## Polar metabolites (negative ion mode) in fission yeast grown in standard 2% glucose minimal medium

Wild-type haploid Schizosaccharomyces pombe cells were grown in EMM2 minimal medium with its standard 2% (111 mM) glucose. Cells were collected by filtration, quenched in cold methanol and extracted. Polar metabolites were measured by HILIC LC-MS in negative ion mode and identified against authentic standards.

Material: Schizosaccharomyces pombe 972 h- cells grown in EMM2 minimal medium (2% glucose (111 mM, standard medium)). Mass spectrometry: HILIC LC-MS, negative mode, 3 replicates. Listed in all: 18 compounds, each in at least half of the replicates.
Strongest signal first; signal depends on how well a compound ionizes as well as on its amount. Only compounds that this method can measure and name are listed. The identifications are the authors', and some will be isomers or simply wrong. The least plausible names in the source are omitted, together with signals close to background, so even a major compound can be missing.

rank	molecule
1	Glutathione
2	Fructose 1,6-bisphosphate
3	UDP-glucose
4	Phosphoglyceric acid
5	Glucose 6-phosphate
6	Fructose 6-phosphate
7	Glutathione disulfide
8	GTP
9	UTP
10	Phosphoenolpyruvic acid
11	Inosine
12	CTP
13	Glycerophosphoethanolamine
14	GDP-glucose
15	Trehalose
16	Glycerophosphoinositol
17	UDP-N-acetylglucosamine
18	Xanthosine

Reduced glutathione, the main thiol antioxidant of the cell, leads the list. Glycolytic intermediates follow closely: fructose 1,6-bisphosphate, phosphoglyceric acid, glucose 6-phosphate and fructose 6-phosphate, along with the glycogen and cell-wall precursor UDP-glucose. The storage disaccharide trehalose ranks low in these glucose-replete cells.